7-Hydroxyindole sulfate

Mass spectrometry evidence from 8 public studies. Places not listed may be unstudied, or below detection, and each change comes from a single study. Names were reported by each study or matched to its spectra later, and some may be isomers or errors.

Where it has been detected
- urine (Homo sapiens) — 3 studies
- blood plasma (Homo sapiens) — 3 studies
- blood serum (Homo sapiens) — 1 study
- blood serum (Rattus norvegicus) — 1 study